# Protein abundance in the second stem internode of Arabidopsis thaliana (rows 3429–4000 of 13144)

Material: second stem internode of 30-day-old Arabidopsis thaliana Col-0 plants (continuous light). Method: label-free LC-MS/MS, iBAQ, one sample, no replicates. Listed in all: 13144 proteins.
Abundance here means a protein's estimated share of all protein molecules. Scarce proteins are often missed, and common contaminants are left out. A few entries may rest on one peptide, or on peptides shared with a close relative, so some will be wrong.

gene,description,share (ppm)
At1g05320,Uncharacterized protein At1g05320,28
RBP47B',Polyadenylate-binding protein RBP47B',28
HOL3,Probable thiol methyltransferase 2,28
NUDT19,"Nudix hydrolase 19, chloroplastic",28
GNA1,Glucosamine 6-phosphate N-acetyltransferase,28
SNX2A,Sorting nexin 2A,28
At5g48440,FAD-dependent oxidoreductase domain-containing protein 1,28
UBP2,Ubiquitin carboxyl-terminal hydrolase 2,28
PAT24,Protein S-acyltransferase 24,28
At5g18400,Anamorsin homolog,28
GAUT9,Probable galacturonosyltransferase 9,28
SIP1-1,Aquaporin SIP1-1,28
RPS19,Small ribosomal subunit protein uS19m,28
BGLU31,Beta-glucosidase 31,28
At5g20140,(thale cress) hypothetical protein,28
ABCG11,ABC transporter G family member 11,28
At3g51890,Clathrin light chain 3,28
SE,Serrate RNA effector molecule,28
SGPP,Haloacid dehalogenase-like hydrolase domain-containing protein Sgpp,28
UGT71D1,UDP-glycosyltransferase 71D1,28
HGO,"Homogentisate 1,2-dioxygenase",28
MNS3,"Mannosyl-oligosaccharide 1,2-alpha-mannosidase MNS3",28
At4g16800,"Probable enoyl-CoA hydratase 2, mitochondrial",28
REIL1,Cytoplasmic 60S subunit biogenesis factor REI1 homolog 1,28
CRTISO,"Prolycopene isomerase, chloroplastic",28
At1g19880,Regulator of chromosome condensation (RCC1) family protein,28
AMPD,AMP deaminase,28
At5g49900,Non-lysosomal glucosylceramidase,28
VPS39,Vacuolar sorting protein 39,28
RBX1A,RING-box protein 1a,28
TRM82,,28
CYP71B28,Cytochrome P450 71B28,28
SEC23E,Protein transport protein SEC23 E,28
LHCA6,"Photosystem I chlorophyll a/b-binding protein 6, chloroplastic",28
CYP89A9,Cytochrome P450 89A9,28
RH3,"DEAD-box ATP-dependent RNA helicase 3, chloroplastic",28
AT4G20760,,28
UBA2C,UBP1-associated protein 2C,28
PDR2,Probable manganese-transporting ATPase PDR2,28
AT1G34220,,28
ATJ2,Chaperone protein dnaJ 2,28
SAMC1,"S-adenosylmethionine carrier 1, chloroplastic/mitochondrial",28
ISCA,"Iron-sulfur assembly protein IscA, chloroplastic",27
GB210,Nuclear pore complex protein GP210,27
PLA2-ALPHA,Phospholipase A2-alpha,27
DF1,Trihelix transcription factor DF1,27
At1g29700,(thale cress) hypothetical protein,27
PDE338,"Protein PIGMENT DEFECTIVE 338, chloroplastic",27
MNS2,"Mannosyl-oligosaccharide 1,2-alpha-mannosidase MNS2",27
At2g20280,Zinc finger CCCH domain-containing protein 21,27
At5g28040,Probable transcription factor At5g28040,27
ABCC1,ABC transporter C family member 1,27
EMB1187,Probable ethanolamine kinase,27
At3g26380,Alpha-galactosidase,27
At3g09580,(thale cress) hypothetical protein,27
NLP2,"Deaminated glutathione amidase, chloroplastic/cytosolic",27
At1g28580,GDSL esterase/lipase At1g28580,27
At4g37210,Tetratricopeptide SHNi-TPR domain-containing protein,27
At5g40640,Transmembrane protein,27
PRMT10,Protein arginine N-methyltransferase PRMT10,27
MES17,Methylesterase 17,27
DGD2,"Digalactosyldiacylglycerol synthase 2, chloroplastic",27
LSM7,Sm-like protein LSM7,27
At4g37310,Cytochrome P450 like protein,27
KDSA2,2-dehydro-3-deoxyphosphooctonate aldolase 2,27
At3g54760,Dentin sialophosphoprotein-like protein,27
At4g04200,Signal peptidase complex subunit 2,27
KIN2,Stress-induced protein KIN2,27
BOLA2,Protein BOLA2,27
PER37,Peroxidase 37,27
IBR5,Protein-tyrosine-phosphatase IBR5,27
At1g09150,(thale cress) hypothetical protein,27
GSTZ1,Glutathione S-transferase Z1,27
PROC1,Pyrroline-5-carboxylate reductase,27
At5g27390,PsbP C-terminal domain-containing protein,27
HEN2,DExH-box ATP-dependent RNA helicase DExH10,27
At5g15640,Mitochondrial substrate carrier family protein,27
RGTA1,Geranylgeranyl transferase type-2 subunit alpha 1,27
At2g33255,Haloacid dehalogenase-like hydrolase domain-containing protein At2g33255,27
LYM3,LysM domain-containing GPI-anchored protein 3,27
At5g17190,Endoplasmic reticulum transmembrane protein,27
SCPL45,Serine carboxypeptidase-like 45,27
TOM7-1,Mitochondrial import receptor subunit TOM7-1,27
CLSC5,Probable methyltransferase At1g29790,27
TOM6,Mitochondrial import receptor subunit TOM6 homolog,27
MIND1,"Septum site-determining protein minD homolog, chloroplastic",27
At3g60810,(thale cress) hypothetical protein,27
IF3-2,"Translation initiation factor IF3-2, chloroplastic",27
MNS1,"Mannosyl-oligosaccharide 1,2-alpha-mannosidase MNS1",27
ARL8B,ADP-ribosylation factor-like protein 8b,27
At2g34970,Translation initiation factor eIF2B subunit epsilon,27
At4g16180,Uncharacterized protein,27
LSF2,"Phosphoglucan phosphatase LSF2, chloroplastic",27
At5g34940,Heparanase-like protein 3,27
APA3,Aspartic proteinase A3,27
PEX4,Protein PEROXIN-4,27
AHL3,AT-hook motif nuclear-localized protein 3,27
SEC23D,Protein transport protein SEC23 D,27
TH2,"Bifunctional TH2 protein, mitochondrial",26
At2g35830,AT2G35830 protein,26
SSL8,Protein STRICTOSIDINE SYNTHASE-LIKE 8,26
NDC1,"Alternative NAD(P)H-ubiquinone oxidoreductase C1, chloroplastic/mitochondrial",26
At1g28350,"Tyrosine--tRNA ligase 2, cytoplasmic",26
RNP1,Heterogeneous nuclear ribonucleoprotein 1,26
MIA40,Mitochondrial intermembrane space import and assembly protein 40 homolog,26
RHM3,"Trifunctional UDP-glucose 4,6-dehydratase/UDP-4-keto-6-deoxy-D-glucose 3,5-epimerase/UDP-4-keto-L-rhamnose-reductase RHM3",26
CLPD,"Chaperone protein ClpD, chloroplastic",26
UGT92A1,UDP-glycosyltransferase 92A1,26
UBP1B,Oligouridylate-binding protein 1B,26
POT3,Potassium transporter 3,26
At5g52190,At5g52190,26
HMGB5,High mobility group B protein 5,26
At5g11340,Acyl-CoA N-acyltransferases (NAT) superfamily protein,26
At4g26860,Pyridoxal phosphate homeostasis protein,26
PP2AB2,Serine/threonine protein phosphatase 2A 55 kDa regulatory subunit B beta isoform,26
At4g38225,Glycerol kinase,26
At3g61200,Thioesterase domain-containing protein,26
VPS9A,Vacuolar protein sorting-associated protein 9A,26
At5g57700,Sialidase domain-containing protein,26
TRS120,Trafficking protein particle complex II-specific subunit 120 homolog,26
At4g24330,At4g24330,26
At4g29360,"Glucan endo-1,3-beta-glucosidase 12",26
RAD23B,Ubiquitin receptor RAD23b,26
PUX1,Plant UBX domain-containing protein 1,26
NADP-ME4,"NADP-dependent malic enzyme 4, chloroplastic",26
BGAL3,Beta-galactosidase 3,26
At5g42720,"Beta-1,3-glucanase-like protein",26
COG3,Conserved oligomeric Golgi complex subunit 3,26
At4g10050,Protein phosphatase methylesterase 1,26
LSMT-L,"[Fructose-bisphosphate aldolase]-lysine N-methyltransferase, chloroplastic",26
At4g17085,Membrane lipoprotein,26
AAE5,"Probable acyl-activating enzyme 5, peroxisomal",26
NUP62,Nuclear pore complex protein NUP62,26
ZFN1,Zinc finger CCCH domain-containing protein 33,26
SRX,"Sulfiredoxin, chloroplastic/mitochondrial",26
At2g31800,Protein kinase domain-containing protein,26
AT4G23820,,26
At3g01980,NAD(P)-binding Rossmann-fold superfamily protein,26
PFK7,ATP-dependent 6-phosphofructokinase 7,26
At1g57770,FAD/NAD(P)-binding oxidoreductase family protein,26
At3g19340,Aminopeptidase (DUF3754),26
DAPB2,"4-hydroxy-tetrahydrodipicolinate reductase 2, chloroplastic",26
PFD5,Prefoldin subunit 5,26
SBT1.3,Subtilisin-like protease SBT1.3,26
DEX1,Protein DEFECTIVE IN EXINE FORMATION 1,26
ALY4,THO complex subunit 4D,26
GLC,Acyltransferase GLAUCE,26
FLAP1,"FLUCTUATING-LIGHT-ACCLIMATION protein 1, chloroplastic",26
At5g14240,Uncharacterized protein At5g14240,26
MFL1,"Protein MITOFERRINLIKE 1, chloroplastic",26
ARGAH2,"Arginase 2, chloroplastic/mitochondrial",26
At2g27290,At2g27290,26
NUDT23,"Nudix hydrolase 23, chloroplastic",26
At3g23450,Uncharacterized protein At3g23450,26
COG4,Conserved oligomeric Golgi complex subunit 4,26
NSP2,Thiohydroximate-O-sulfate sulfur/sulfate-lyase (nitrile-forming) NSP2,26
UPL2,E3 ubiquitin-protein ligase UPL2,26
ACA1,Calcium-transporting ATPase 1,26
CLPR2,"ATP-dependent Clp protease proteolytic subunit-related protein 2, chloroplastic",26
MORF5,"Multiple organellar RNA editing factor 5, chloroplastic/mitochondrial",26
At4g32590,2Fe-2S ferredoxin-type domain-containing protein,26
At1g72020,TonB-dependent heme receptor A,26
BGLU16,Beta-glucosidase 16,26
At2g03820,60S ribosomal export protein NMD3,26
At2g46140,Desiccation-related protein At2g46140,26
AAPT2,Choline/ethanolaminephosphotransferase 2,26
SCE1,SUMO-conjugating enzyme SCE1,26
At4g20930,"Probable 3-hydroxyisobutyrate dehydrogenase, mitochondrial",26
DEGP7,Protease Do-like 7,26
At5g17670,GPI inositol-deacylase,26
NRPB9B,"DNA-directed RNA polymerases II, IV and V subunit 9B",25
RPN1B,26S proteasome non-ATPase regulatory subunit 2 homolog B,25
At3g62310,Probable pre-mRNA-splicing factor ATP-dependent RNA helicase DEAH2,25
SEC3A,Exocyst complex component SEC3A,25
ETFQO,"Electron transfer flavoprotein-ubiquinone oxidoreductase, mitochondrial",25
AT1G19140,,25
At5g16150,Plastidic glucose transporter 4,25
COX6B-3,Cytochrome c oxidase subunit 6b-3,25
PUMY,Pseudouridine-5'-phosphate glycosidase,25
At3g21400,"Dynein beta chain, ciliary protein",25
At4g27450,(thale cress) hypothetical protein,25
At1g63610,Uncharacterized protein,25
At3g12130,Zinc finger CCCH domain-containing protein 36,25
RTNLB6,Reticulon-like protein B6,25
LYSA1,"Diaminopimelate decarboxylase 1, chloroplastic",25
At2g47850,Zinc finger CCCH domain-containing protein 32,25
At2g25670,(thale cress) hypothetical protein,25
TIF3D1,Eukaryotic translation initiation factor 3 subunit D,25
FER,Receptor-like protein kinase FERONIA,25
VAC14,Protein VAC14 homolog,25
AT5G16280,,25
PTC52,"Protochlorophyllide-dependent translocon component 52, chloroplastic",25
PNSL3,"Photosynthetic NDH subunit of lumenal location 3, chloroplastic",25
RIBA2,"Monofunctional riboflavin biosynthesis protein RIBA 2, chloroplastic",25
NDB1,"External alternative NAD(P)H-ubiquinone oxidoreductase B1, mitochondrial",25
IBR3,Probable acyl-CoA dehydrogenase IBR3,25
At4g13720,Inosine triphosphate pyrophosphatase,25
FTSZ2-1,"Cell division protein FtsZ homolog 2-1, chloroplastic",25
At3g17350,non-specific serine/threonine protein kinase,25
UGT84A3,UDP-glycosyltransferase 84A3,25
ACA11,"Putative calcium-transporting ATPase 11, plasma membrane-type",25
PRMT14,Probable histone-arginine methyltransferase 1.4,25
At5g42470,BRISC and BRCA1-A complex member 2,25
At3g45770,"Enoyl-[acyl-carrier-protein] reductase, mitochondrial",25
MSRA5,Peptide methionine sulfoxide reductase A5,25
SPP,"Stromal processing peptidase, chloroplastic",25
AT1G36390,,25
At3g62370,AT3G62370 protein,25
At5g58640,(thale cress) hypothetical protein,25
CASP,Protein CASP,25
At2g24395,Uncharacterized protein,25
At2g39420,Putative phospholipase,25
At5g45160,Protein ROOT HAIR DEFECTIVE 3 homolog 2,25
THIM,Hydroxyethylthiazole kinase,25
At4g32130,ER membrane protein complex subunit 7 homolog,25
At5g11580,Regulator of chromosome condensation (RCC1) family protein,25
At1g19110,Inter-alpha-trypsin inhibitor heavy chain-like protein,25
At4g31080,Lunapark zinc ribbon domain-containing protein,25
At5g35200,Putative clathrin assembly protein At5g35200,25
At1g26690,Transmembrane emp24 domain-containing protein p24delta9,25
At3g02420,AT3g02420/F16B3_5,25
MitHPPK/DHPS,"Folate synthesis bifunctional protein, mitochondrial",25
ENT1,Equilibrative nucleotide transporter 1,25
At3g08930,LIMR family protein At3g08930,25
PMEI3,Pectinesterase inhibitor 3,25
TOM20-3,Mitochondrial import receptor subunit TOM20-3,25
AT3G61980,,25
SRK2G,Serine/threonine-protein kinase SRK2G,25
GID8,Protein GID8 homolog,25
KAT1,"3-ketoacyl-CoA thiolase 1, peroxisomal",25
GCD1,Small ribosomal subunit protein mS75,25
At3g46220,E3 UFM1-protein ligase 1 homolog,25
GPX8,Probable glutathione peroxidase 8,25
At2g29320,Tropinone reductase homolog At2g29320,25
LSM4,Sm-like protein LSM4,25
LAC10,Laccase-10,25
At1g18060,Uncharacterized protein,25
At1g72690,At1g72690,25
At5g45020,AT5g45020/K21C13_21,25
SH3P3,SH3 domain-containing protein 3,25
At2g30170,Probable protein phosphatase 2C 26,25
AAE13,Malonate--CoA ligase,25
At4g12590,ER membrane protein complex subunit 3,25
GGPPS1,"Heterodimeric geranylgeranyl pyrophosphate synthase large subunit 1, chloroplastic",24
FMOGS-OX5,Flavin-containing monooxygenase FMO GS-OX5,24
At3g28760,3-dehydroquinate synthase,24
At1g11090,(thale cress) hypothetical protein,24
RACK1B,Small ribosomal subunit protein RACK1y,24
At2g44260,DUF946 family protein (DUF946),24
TOL2,TOM1-like protein 2,24
At2g24580,Probable sarcosine oxidase,24
PAE8,Pectin acetylesterase 8,24
ICDH,Peroxisomal isocitrate dehydrogenase [NADP],24
DCI1,"Delta(3,5)-Delta(2,4)-dienoyl-CoA isomerase, peroxisomal",24
SKS1,Monocopper oxidase-like protein SKS1,24
At5g38990,Probable receptor-like protein kinase At5g38990,24
At5g48335,At5g48335,24
At2g32850,non-specific serine/threonine protein kinase,24
At5g64380,fructose-bisphosphatase,24
CNX3,"Cyclic pyranopterin monophosphate synthase, mitochondrial",24
At5g01460,LIMR family protein At5g01460,24
At4g39680,SAP domain-containing protein,24
KIN14A,Kinesin-like protein KIN-14A,24
FC2,"Ferrochelatase-2, chloroplastic",24
HMGB1,High mobility group B protein 1,24
REM1.4,Remorin 1.4,24
At5g01800,Pulmonary surfactant-associated protein B,24
PSAH2,"Photosystem I reaction center subunit VI-2, chloroplastic",24
PATROL1,Protein unc-13 homolog,24
VPS35A,Vacuolar protein sorting-associated protein 35A,24
At3g63000,NPL4-like protein 1,24
SCD2,Coiled-coil domain-containing protein SCD2,24
At4g15790,Uncharacterized protein,24
GSTT3,Glutathione S-transferase T3,24
At5g52420,DUF7733 domain-containing protein,24
FOLB2,Dihydroneopterin aldolase 2,24
OEP21B,"Outer envelope pore protein 21B, chloroplastic",24
ECH,Golgi apparatus membrane protein-like protein ECHIDNA,24
CAT1,Catalase-1,24
STY46,Serine/threonine-protein kinase STY46,24
HPD,4-hydroxyphenylpyruvate dioxygenase,24
AKR4C8,Aldo-keto reductase family 4 member C8,24
ATHB-9,Homeobox-leucine zipper protein ATHB-9,24
CSN6A,COP9 signalosome complex subunit 6a,24
VHA-a1,V-type proton ATPase subunit a1,24
PABN2,Polyadenylate-binding protein 2,24
PU1,"Pullulanase 1, chloroplastic",24
AT4G22720,,24
XTH18,Probable xyloglucan endotransglucosylase/hydrolase protein 18,24
COG2,Conserved oligomeric Golgi complex subunit 2,24
EXO,Protein EXORDIUM,24
AT4G17140,,24
PAPP5,Serine/threonine-protein phosphatase 5,24
At1g48200,At1g48200,24
RABA1D,Ras-related protein RABA1d,24
PME51,Probable pectinesterase/pectinesterase inhibitor 51,24
At1g74640,Alpha/beta-Hydrolases superfamily protein,24
AGM1,Arabinogalactan O-methyltransferase 1,24
EMB2369,"Leucine--tRNA ligase, chloroplastic/mitochondrial",24
U1A,U1 small nuclear ribonucleoprotein A,24
VIP1,Transcription factor VIP1,24
At1g33040,Nascent polypeptide-associated complex subunit alpha-like protein 5,24
ALIS3,ALA-interacting subunit 3,24
At3g21215,RRM domain-containing protein,24
CUL1,Cullin-1,24
At3g19000,2-oxoglutarate (2OG) and Fe(II)-dependent oxygenase superfamily protein,24
NET2D,Protein NETWORKED 2D,24
At2g12462,Sterile alpha motif (SAM) domain protein,24
CYP71,Peptidyl-prolyl cis-trans isomerase CYP71,24
AT5G51400,,24
At4g39820,Uncharacterized protein At4g39820,24
SUS5,Sucrose synthase 5,24
RLK902,Probable inactive receptor kinase RLK902,24
SC35,Serine/arginine-rich splicing factor SC35,24
MAEA,Protein MAEA homolog,24
CIPK26,CBL-interacting serine/threonine-protein kinase 26,24
At2g30880,Uncharacterized protein At2g30880,24
DJ1E,DJ-1 protein homolog E,24
At4g36840,Uncharacterized protein At4g36840,23
ACA2,"Calcium-transporting ATPase 2, plasma membrane-type",23
At3g03330,AT3g03330/T21P5_25,23
AKHSDH2,"Bifunctional aspartokinase/homoserine dehydrogenase 2, chloroplastic",23
At4g15930,Dynein light chain,23
RPN13,26S proteasome regulatory subunit RPN13,23
MKK5,Mitogen-activated protein kinase kinase 5,23
RAD23A,Probable ubiquitin receptor RAD23a,23
KPHMT1,"3-methyl-2-oxobutanoate hydroxymethyltransferase 1, mitochondrial",23
SGT1A,Protein SGT1 homolog A,23
SUC1,Sucrose transport protein SUC1,23
AOC2,"Allene oxide cyclase 2, chloroplastic",23
At3g44150,Expp1 protein,23
AT5G05480,,23
JMJ30,Lysine-specific demethylase JMJ30,23
SYNC3,"Asparagine--tRNA ligase, cytoplasmic 3",23
ML5,Protein MEI2-like 5,23
At3g15610,Serine-threonine kinase receptor-associated protein,23
PI4KA1,Phosphatidylinositol 4-kinase alpha 1,23
AT5G40490,,23
NHL12,NDR1/HIN1-like protein 12,23
GGT1,Glutathione hydrolase 1,23
GBF1,G-box-binding factor 1,23
LTO1,Thiol-disulfide oxidoreductase LTO1,23
MRPL11,,23
PHOT2,Phototropin-2,23
CBL3,Calcineurin B-like protein 3,23
At3g26700,non-specific serine/threonine protein kinase,23
UGT78D2,Flavonol 3-O-glucosyltransferase,23
MSI2,WD-40 repeat-containing protein MSI2,23
MDH3,"Malate dehydrogenase 3, cytoplasmic",23
B3GALT14,"Probable beta-1,3-galactosyltransferase 14",23
At5g23535,(thale cress) hypothetical protein,23
DIR19,Dirigent protein 19,23
At2g39795,"Uncharacterized protein At2g39795, mitochondrial",23
GET3D,"ATPase GET3D, chloroplastic",23
At4g21110,AT4g21110/F7J7_50,23
TRN2,Protein TORNADO 2,23
LAX3,Auxin transporter-like protein 3,23
SYP51,Syntaxin-51,23
At2g28430,At2g28430/T1B3.5,23
At5g03905,"Iron-sulfur assembly protein IscA-like 2, mitochondrial",23
CYP19-2,Peptidyl-prolyl cis-trans isomerase CYP19-2,23
SIRB,"Sirohydrochlorin ferrochelatase, chloroplastic",23
At2g21385,Uncharacterized protein,23
RGLG4,E3 ubiquitin-protein ligase RGLG4,23
RPL35D,Large ribosomal subunit protein uL29w,23
At5g53650,Transmembrane protein,23
DELTA-ADR,AP-3 complex subunit delta,23
SCPL24,Serine carboxypeptidase 24,23
At5g27450,Mevalonate kinase,23
At3g56290,GATA-type transcription activator N-terminal domain-containing protein,23
CYSD2,Bifunctional L-3-cyanoalanine synthase/cysteine synthase D2,23
CLC-A,Chloride channel protein CLC-a,23
At3g01930,Major facilitator superfamily protein,23
At1g64850,At1g64850/F13O11_15,23
ROPGAP7,Rho GTPase-activating protein 7,23
MDN1,Midasin,23
At5g64090,Hyccin,23
CDC5,Cell division cycle 5-like protein,23
PRL1,Protein pleiotropic regulatory locus 1,23
PRF3,Profilin-3,23
RPN9A,26S proteasome non-ATPase regulatory subunit 13 homolog A,23
PAL3,Phenylalanine ammonia-lyase 3,23
COX15,Heme A synthase COX15,23
COG1,Conserved oligomeric Golgi complex subunit 1,23
At4g38930,Ubiquitin fusion degradation UFD1 family protein,23
At3g07640,(thale cress) hypothetical protein,23
At1g07360,Zinc finger CCCH domain-containing protein 4,23
ATS3B,Embryo-specific protein ATS3B,23
At2g41050,PQ-loop repeat family protein / transmembrane family protein,23
UBA2A,UBP1-associated protein 2A,23
At5g06830,CDK5RAP3 protein homolog,23
At1g06760,Histone H1.1,23
CBSCBSPB4,,23
At1g54790,GDSL esterase/lipase At1g54790,23
At4g26210,Copia-like retroelement pol polyprotein,23
ATG8A,Autophagy-related protein 8a,23
UGT75D1,UDP-glycosyltransferase 75D1,23
At2g23820,5'-deoxynucleotidase,23
SAE2,SUMO-activating enzyme subunit 2,23
At2g32600,At2g32600/T26B15.16,23
GSTU17,Glutathione S-transferase U17,23
At1g51560,CREG-like beta-barrel domain-containing protein,23
LIL3.1,"Light-harvesting complex-like protein 3 isotype 1, chloroplastic",23
KEU,SNARE-interacting protein KEULE,23
APX6,Putative L-ascorbate peroxidase 6,23
At2g05310,Transmembrane protein,23
At5g03345,Membrane magnesium transporter,23
LRR1,Leucine-rich repeat protein 1,23
At1g80180,MAPK kinase substrate protein At1g80180,23
COI1,Coronatine-insensitive protein 1,23
SCPL50,Serine carboxypeptidase-like 50,23
CKS2,Cyclin-dependent kinases regulatory subunit 2,22
At4g28380,Cell wall hydroxyproline-rich glycoprotein,22
GLUTRBP,"Glutamyl-tRNA reductase-binding protein, chloroplastic",22
At5g18920,CHCH domain-containing protein,22
At1g67950,RRM domain-containing protein,22
PCBER1,Phenylcoumaran benzylic ether reductase 1,22
AT5G54940,,22
At1g47970,At1g47970,22
RABA5B,Ras-related protein RABA5b,22
FTSH11,"ATP-dependent zinc metalloprotease FTSH 11, chloroplastic/mitochondrial",22
At2g25800,(thale cress) hypothetical protein,22
SPL3,Squamosa promoter-binding-like protein 3,22
At2g34560,(thale cress) hypothetical protein,22
At4g32605,AT4G32605 protein,22
RNS3,Ribonuclease 3,22
At4g31490,Coatomer subunit beta-2,22
At5g02940,Putative ion channel POLLUX-like 1,22
At2g36145,Expressed protein,22
At1g08940,Phosphoglycerate mutase-like protein AT74H,22
G6PD2,"Glucose-6-phosphate 1-dehydrogenase 2, chloroplastic",22
At2g18990,Thioredoxin domain-containing protein 9 homolog,22
RNJ,Ribonuclease J,22
At3g52610,GATA zinc finger protein,22
HMGCL,"Hydroxymethylglutaryl-CoA lyase, mitochondrial",22
CPK13,Calcium-dependent protein kinase 13,22
FKBP16-1,"Peptidyl-prolyl cis-trans isomerase FKBP16-1, chloroplastic",22
At4g02370,AT4g02370 protein,22
At1g69250,Uncharacterized protein,22
AL3,PHD finger protein ALFIN-LIKE 3,22
NET1C,Protein NETWORKED 1C,22
At1g04350,1-aminocyclopropane-1-carboxylate oxidase homolog 6,22
RPS10,Small ribosomal subunit protein uS10m,22
ATO,Splicing factor SF3a60 homolog,22
ERD3,Probable methyltransferase PMT21,22
At5g62340,(thale cress) hypothetical protein,22
At5g02280,Trafficking protein particle complex subunit,22
RPA2A,Replication protein A 32 kDa subunit A,22
NUA,Nuclear-pore anchor,22
FAHD1,"Oxaloacetate tautomerase FAHD1, mitochondrial",22
At4g09620,Uncharacterized protein At4g09620,22
At3g57990,Uncharacterized protein,22
NMT3,Phosphoethanolamine N-methyltransferase 3,22
At2g45060,Alanine-tRNA ligase,22
2ODDC23.1,Homoarginine-6-hydroxylase 2-ODD-C23.1,22
At4g31810,Small ribosomal subunit protein mS47,22
KUA1,Transcription factor KUA1,22
TBL24,Protein trichome birefringence-like 24,22
GAMMACAL2,"Gamma carbonic anhydrase-like 2, mitochondrial",22
BIG,Auxin transport protein BIG,22
UBA2,Ubiquitin-activating enzyme E1 2,22
DIR14,Dirigent protein 14,22
GRV2,DnaJ homolog subfamily C GRV2,22
At4g23620,"Ribosomal protein L25/Gln-tRNA synthetase, anti-codon-binding domain-containing protein",22
At4g36530,AT4G36530 protein,22
AAE1,Butanoate--CoA ligase AAE1,22
SDH2-2,"Succinate dehydrogenase [ubiquinone] iron-sulfur subunit 2, mitochondrial",22
At5g49980,Transport inhibitor response 1-like protein,22
At5g05200,"Uncharacterized aarF domain-containing protein kinase At5g05200, chloroplastic",22
MOR1,Protein MOR1,22
RPP0C,Large ribosomal subunit protein uL10x,22
SRF6,Protein STRUBBELIG-RECEPTOR FAMILY 6,22
GPX3,"Probable glutathione peroxidase 3, mitochondrial",22
At5g11280,(thale cress) hypothetical protein,22
At4g12230,Maspardin,22
CBSDUF2,DUF21 domain-containing protein At4g14230,22
At5g14680,Adenine nucleotide alpha hydrolases-like superfamily protein,22
NRPB11,"DNA-directed RNA polymerases II, IV and V subunit 11",22
BETAC-AD,Beta-adaptin-like protein C,22
IQD32,Protein IQ-DOMAIN 32,22
BAK1,BRASSINOSTEROID INSENSITIVE 1-associated receptor kinase 1,22
SIA1,Sialyltransferase-like protein 1,22
AT2G32090,,22
At4g03200,Uncharacterized protein At4g03200,22
JOX2,Jasmonate-induced oxygenase 2,22
ANN4,Annexin D4,22
At3g50560,AT3g50560/T20E23_160,22
PPCS1,Phosphopantothenate--cysteine ligase 1,22
RMD5,Protein RMD5 homolog,22
SCL5,Scarecrow-like protein 5,22
At5g20160,H/ACA ribonucleoprotein complex subunit 2,22
STR10,Rhodanese-like domain-containing protein 10,22
UGT89A2,UDP-glycosyltransferase 89A2,22
SUS4,Sucrose synthase 4,22
SHL,Chromatin remodeling protein SHL,22
At1g20760,Uncharacterized protein At1g20760,22
At2g14835,Expressed protein,22
At4g23760,CHCH domain-containing protein,22
SVR3,"Putative elongation factor TypA-like SVR3, chloroplastic",21
At5g58100,Transmembrane protein,21
NUDT14,"Nudix hydrolase 14, chloroplastic",21
ACLA-2,ATP-citrate synthase alpha chain protein 2,21
PGL2,Probable 6-phosphogluconolactonase 2,21
At2g16630,Uncharacterized protein At2g16630,21
At1g15370,Coatomer subunit zeta,21
At5g62140,Uncharacterized protein At5g62140,21
RABA1A,Ras-related protein RABA1a,21
At2g44870,Expressed protein,21
At5g58005,"Cytochrome c oxidase, subunit Vib family protein",21
At2g33840,"Tyrosine--tRNA ligase 1, cytoplasmic",21
ABCG7,ABC transporter G family member 7,21
THIC,"Phosphomethylpyrimidine synthase, chloroplastic",21
TRM112B,Multifunctional methyltransferase subunit TRM112 homolog B,21
YBEY,"Endoribonuclease YBEY, chloroplastic",21
RPL18AD,Large ribosomal subunit protein eL20w,21
KAI2,Probable esterase KAI2,21
PDIL2-2,Protein disulfide-isomerase like 2-2,21
At3g05500,REF/SRPP-like protein At3g05500,21
UGT86A2,UDP-glycosyltransferase 86A2,21
RABA5A,Ras-related protein RABA5a,21
At3g09540,Pectate lyase,21
PIRL4,Plant intracellular Ras-group-related LRR protein 4,21
MSRB5,Peptide methionine sulfoxide reductase B5,21
MEE14,CCG-binding protein 1,21
RABA4B,Ras-related protein RABA4b,21
NRPB2,DNA-directed RNA polymerase II subunit 2,21
ARO2,,21
4CL4,4-coumarate--CoA ligase 4,21
ARASP2,"Probable membrane metalloprotease ARASP2, chloroplastic",21
AT3G57220,,21
BGLU25,Probable inactive beta-glucosidase 25,21
PMAT2,Phenolic glucoside malonyltransferase 2,21
At3g28720,(thale cress) hypothetical protein,21
GB1,Guanine nucleotide-binding protein subunit beta,21
AER,NADPH-dependent oxidoreductase 2-alkenal reductase,21
SSL7,Protein STRICTOSIDINE SYNTHASE-LIKE 7,21
BHP,Serine/threonine-protein kinase 12,21
FPP4,Filament-like plant protein 4,21
TATA,"Sec-independent protein translocase protein TATA, chloroplastic",21
LSH6,Protein LIGHT-DEPENDENT SHORT HYPOCOTYLS 6,21
PFD4,Prefoldin subunit 4,21
At1g14890,Plant invertase/pectin methylesterase inhibitor superfamily protein,21
At2g41040,"Uncharacterized methyltransferase At2g41040, chloroplastic",21
At5g28740,Uncharacterized protein,21
CAO,"Signal recognition particle 43 kDa protein, chloroplastic",21
At2g03980,GDSL esterase/lipase At2g03980,21
At5g53070,Large ribosomal subunit protein bL9c,21
TBL37,Protein trichome birefringence-like 37,21
TRM9,tRNA (carboxymethyluridine(34)-5-O)-methyltransferase,21
HO1,"Heme oxygenase 1, chloroplastic",21
SCAMP4,Secretory carrier-associated membrane protein 4,21
LUH,Transcriptional corepressor LEUNIG_HOMOLOG,21
KIN14B,Kinesin-like protein KIN-14B,21
AT3G24200,,21
CYP21-3,"Peptidyl-prolyl cis-trans isomerase CYP21-3, mitochondrial",21
At4g26550,Vesicle transport protein,21
At3g17380,TRAF-like family protein,21
At5g40190,RNA ligase/cyclic nucleotide phosphodiesterase family protein,21
VTI11,Vesicle transport v-SNARE 11,21
At4g11790,Uncharacterized protein AT4g11790,21
NPF8.1,Protein NRT1/ PTR FAMILY 8.1,21
APG3,"Peptide chain release factor APG3, chloroplastic",21
At4g24730,Manganese-dependent ADP-ribose/CDP-alcohol diphosphatase,21
NHD1,Sodium/proton antiporter 1,21
At1g78140,"Uncharacterized methyltransferase At1g78140, chloroplastic",21
ARAD1,Probable arabinosyltransferase ARAD1,21
ABC1K3,"Protein ACTIVITY OF BC1 COMPLEX KINASE 3, chloroplastic",21
SCAMP3,Secretory carrier-associated membrane protein 3,21
At4g01700,Glycoside hydrolase family 19 catalytic domain-containing protein,21
At1g26460,"Pentatricopeptide repeat-containing protein At1g26460, mitochondrial",21
MSRA3,Peptide methionine sulfoxide reductase A3,21
LCKB2,"Sphingoid long-chain bases kinase 2, mitochondrial",21